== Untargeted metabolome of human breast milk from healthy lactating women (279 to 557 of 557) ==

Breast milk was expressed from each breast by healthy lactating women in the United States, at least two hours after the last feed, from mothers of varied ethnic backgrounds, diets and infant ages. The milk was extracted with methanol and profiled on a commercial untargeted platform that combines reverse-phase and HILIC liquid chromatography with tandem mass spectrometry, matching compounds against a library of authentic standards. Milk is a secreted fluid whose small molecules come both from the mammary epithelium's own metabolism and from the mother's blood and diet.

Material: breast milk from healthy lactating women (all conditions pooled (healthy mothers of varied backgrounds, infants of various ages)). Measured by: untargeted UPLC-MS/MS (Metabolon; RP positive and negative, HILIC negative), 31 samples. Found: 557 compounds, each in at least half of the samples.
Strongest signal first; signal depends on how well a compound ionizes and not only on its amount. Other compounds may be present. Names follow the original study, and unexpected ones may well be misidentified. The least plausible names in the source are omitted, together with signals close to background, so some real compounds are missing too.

rank,metabolite
279,PS 18:0_20:3 (tentative)
280,LPC 16:0
281,Homoarginine
282,3-Methylcytidine
283,Cysteinylglycine disulfide
284,LacCer 18:1;O2/20:0 (tentative)
285,3-Hydroxy-3-methylglutaric acid
286,Kynurenic acid
287,Phosphoethanolamine
288,9-Hydroxystearic acid
289,Pi-Methylimidazoleacetic acid
290,Homocitrulline
291,2-Hydroxybutyric acid or 2-Hydroxyisobutyric acid
292,PE 18:1_22:6 (tentative)
293,LacCer 18:1;O2/18:0 (tentative)
294,HexCer 18:2;O2/22:0 (tentative)
295,"1,7-Dimethyluric acid"
296,SM 18:2;O2/16:0 or SM 18:1;O2/16:1 (tentative)
297,S-Adenosylmethionine
298,Ergothioneine
299,N-Acetylthreonine
300,Oxalic acid
301,Pseudouridine
302,LPE P-18:1 (tentative)
303,N-Acetylserine
304,PC O-16:0/18:2 (tentative)
305,SM 33:1;O2 (tentative)
306,10-Hydroxystearic acid
307,PC 18:0_22:6
308,delta-Tocopherol
309,Methionine sulfone
310,Desmosterol
311,"3,4-Dihydroxybutyric acid"
312,Acisoga
313,LPE P-16:0 (tentative)
314,Undecanoic acid
315,3-Hydroxypyridine sulfate
316,PC 15:0_16:0 (tentative)
317,Lacto-N-fucopentaose V
318,SM 43:1;O2 (tentative)
319,AICAR
320,N-Acetylisoputreanine
321,1-Methylinosine
322,DG 18:0_22:6 (tentative)
323,LPC 18:2
324,Cholest-4-en-3-one
325,PI 16:0_18:1 (tentative)
326,LPE 20:4 (tentative)
327,3-Methylxanthine
328,DG 18:0_20:4 (tentative)
329,Ethyl alpha-glucopyranoside
330,3-Hydroxy-2-oxindole
331,Glycerophosphoserine (tentative)
332,3-Aminoisobutyric acid
333,DG 18:3_18:3 (tentative)
334,Cer 42:3;O2 (tentative)
335,1-Methyl-5-imidazolelactic acid
336,LPI 18:0
337,PC 38:2 (tentative)
338,Adenine
339,3-Hydroxydodecanoic acid
340,LacCer 18:1;O2/16:0
341,Nonadecanoic acid
342,Succinylcarnitine
343,MG 22:6
344,3-Amino-2-piperidone
345,FA 22:2
346,Succinyladenosine
347,Paraxanthine
348,SM 40:3;O2 (tentative)
349,PC 16:0_22:6
350,3-S-Cysteinyl-2-methylpropanoic acid (tentative)
351,LPE 18:0 (tentative)
352,LacCer 18:1;O2/24:1 (tentative)
353,LPE P-18:0 (tentative)
354,LPE 22:6 (tentative)
355,PE 16:0_16:0 (tentative)
356,LPC 18:1
357,Guanosine
358,UMP
359,Indoxyl sulfate
360,LPC 16:0 (tentative)
361,PC 18:2_20:4 (tentative)
362,7-Methylxanthine
363,Imidazolelactic acid
364,LPS 18:0 (tentative)
365,Quinic acid
366,Fumaric acid
367,PC P-16:0/16:0 (tentative)
368,2-Hydroxy-3-methylbutyric acid
369,PE 16:0_16:1 (tentative)
370,N-Acetylputrescine
371,Tyrosine
372,PC O-16:0/16:0 (tentative)
373,"12,13-DiHOME"
374,"2,3-Dihydroxybutyric acid"
375,N6-Methyllysine
376,PC 17:0_18:1 (tentative)
377,5-Acetylamino-6-amino-3-methyluracil
378,Ethyl beta-D-glucopyranoside
379,Lewis X trisaccharide
380,Hypotaurine
381,Imidazolepropionic acid
382,DG 32:1 (tentative)
383,Sulfate (tentative)
384,LPS 18:2 (tentative)
385,3-Hydroxydecanoic acid
386,2'-O-Methylcytidine
387,MG 20:4
388,"9,10-DiHOME"
389,NAD+
390,"N2,N2-Dimethylguanosine"
391,Glucose 6-phosphate
392,PE 16:0_22:6 (tentative)
393,MG 20:3
394,1-Methylnicotinamide
395,"N,N-Dimethylalanine"
396,Lactobionic acid
397,CAR 8:0
398,4-Pyridoxic acid
399,UDP-glucuronic acid
400,Dihydrothymine
401,"cis-3,4-Methyleneheptanoylcarnitine"
402,PE 18:2_20:4 (tentative)
403,Guanidoacetic acid
404,PI 18:0_18:1 (tentative)
405,Anserine
406,FA 16:3
407,Glycerophosphoglycerol
408,Pyridoxamine
409,Cer 32:1;O2 (tentative)
410,Methionine
411,Ethylmalonic acid
412,4-Acetamidobutanoic acid
413,Inosine
414,Cer 18:0;O2/18:0 (tentative)
415,Dimethyl sulfone
416,Sedoheptulose 7-phosphate
417,Pyrraline
418,N-Acetylglutamic acid
419,Ribose
420,PC P-16:0/18:1 (tentative)
421,3-Hydroxyoctanoic acid
422,N-Acetylalanine
423,4-Hydroxyphenyllactic acid
424,Thiamine
425,Bilirubin
426,LPE 20:3 (tentative)
427,Phosphocreatine
428,1-Methyl-4-imidazoleacetic acid
429,N-Acetylglucosamine 6-phosphate
430,Xanthine
431,"N6,N6,N6-Trimethyllysine"
432,S-Allylcysteine
433,GMP
434,Arabinose
435,PC P-16:0/20:4 (tentative)
436,Pyruvic acid
437,Cer 18:0;O2/16:0
438,LPE 20:1 (tentative)
439,PC 15:0_18:2 (tentative)
440,N-Acetylhistidine
441,PC 18:0_22:5 (tentative)
442,"2,3-Dihydroxy-5-methylthio-4-pentenoic acid (tentative)"
443,Sphingosine
444,Allantoin
445,2-Furoylglycine
446,3-Methyl-2-oxobutanoic acid
447,4-Methylcatechol sulfate
448,3-Hydroxyhexanoic acid
449,Hydroxyasparagine (tentative)
450,N-Acetylglutamine
451,3-Hydroxybutyric acid
452,"2,4-Dihydroxybutanoic acid"
453,Erythritol
454,gamma-Glu-Thr
455,LPI 18:2 (tentative)
456,SM 39:2;O2 (tentative)
457,Tiglylcarnitine
458,3-Hydroxyisobutyric acid
459,Capryloylglycine
460,Hydroxytrimethyllysine (tentative)
461,2-Aminoadipic acid
462,PC 18:1_22:6 (tentative)
463,S-Adenosylhomocysteine
464,Pentonic acid (tentative)
465,SM 18:1;O2/16:0;O (tentative)
466,3-Hydroxyisovaleric acid
467,3-Hydroxyhippuric acid
468,Salicyluric acid
469,MG 20:2
470,Pro-Pro
471,Orotidine
472,Mannose 6-phosphate
473,3-Hydroxystachydrine (tentative)
474,4-Guanidinobutanoic acid
475,C-Glycosyltryptophan
476,Heptanoic acid
477,Dihydroxyacetone phosphate
478,3-Methoxytyrosine
479,Ribulose or Xylulose
480,Fructoselysine
481,N6-Carboxymethyllysine
482,N-Acetylarginine
483,Dehydroepiandrosterone sulfate
484,PC 18:0_22:4 (tentative)
485,CAR 3:0;DC
486,Cyclo(Leu-Pro)
487,N5-Acetylornithine
488,DG 16:0_16:0 (tentative)
489,Sphinganine
490,PI 18:0_20:3 (tentative)
491,N6-Carbamoylthreonyladenosine
492,SM 32:2;O2 (tentative)
493,LPI 18:1
494,PC 16:0_20:5 (tentative)
495,Cytosine
496,Benzoic acid
497,LPI 16:0
498,Dihydrouridine
499,Retinol
500,1-Ribosylimidazoleacetic acid (tentative)
501,Cholesterol sulfate
502,N6-Methyladenosine
503,Cysteine
504,Pro-Hyp
505,Hypoxanthine
506,Biotin
507,Azelaic acid
508,Cysteine-glutathione disulfide
509,Phenylacetylglutamine
510,2-Oxoglutaramic acid (tentative)
511,CAR 18:1
512,UDP-glucose
513,N-Acetylaspartic acid
514,"1,2,3-Benzenetriol sulfate"
515,Guaiacol sulfate
516,Sucrose
517,3-Hydroxy-2-methylpyridine sulfate
518,2-Aminophenol sulfate
519,gamma-Glu-Val
520,Glycerol 2-phosphate
521,2-Oxoarginine (tentative)
522,Tartronic acid
523,Glutathione disulfide
524,Xylose
525,Cer 18:2;O2/16:0 (tentative)
526,cAMP
527,LPE 17:0 (tentative)
528,3-Methoxycatechol sulfate
529,5-Methyluridine
530,CDP-ethanolamine
531,5-Hydroxylysine
532,Cysteinesulfinic acid
533,gamma-Glu-His
534,Glutaric acid
535,CAR 10:1
536,Quinolinic acid
537,FAD
538,CAR 12:0
539,Thymol sulfate
540,CAR 18:2 (tentative)
541,4-Hydroxyhippuric acid
542,N6-Acetyllysine
543,Uracil
544,3-(3-Amino-3-carboxypropyl)uridine (tentative)
545,CAR 16:0
546,Vanilloylglycine
547,PG 16:0_18:1
548,Inositol 1-phosphate
549,N-Formylmethionine
550,Thioproline
551,N-Acetylmethionine
552,Ascorbic acid 2-sulfate
553,3-Methylcatechol sulfate
554,UDP-galactose
555,Phosphoenolpyruvic acid
556,Xanthosine
557,CMPF